## TG 20:4_32:2

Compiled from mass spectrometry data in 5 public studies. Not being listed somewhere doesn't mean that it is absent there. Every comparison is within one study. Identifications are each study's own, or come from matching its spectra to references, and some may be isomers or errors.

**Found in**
786-O xenograft tumor (Homo sapiens with Mus musculus) [1 study]
blood serum (Homo sapiens) [1 study]
blood plasma (Homo sapiens) [1 study]
EO771 cells (Mus musculus) [1 study]
blubber (Tursiops truncatus) [1 study]

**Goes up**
palmitoleic acid (5 µM, 2 days) vs DMSO, in mouse EO771 breast cancer cells: 220-fold (n=3)